## PC 29:0

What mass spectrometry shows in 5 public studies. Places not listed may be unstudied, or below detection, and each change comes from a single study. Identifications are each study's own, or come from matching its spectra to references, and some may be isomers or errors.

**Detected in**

• young adult (Caenorhabditis elegans): 1 study
• blood plasma (Homo sapiens): 1 study
• breast milk (Homo sapiens): 1 study
• esophageal squamous cell carcinoma cells (Homo sapiens): 1 study
• ovary (Mytilus edulis): 1 study
• testis (Mytilus edulis): 1 study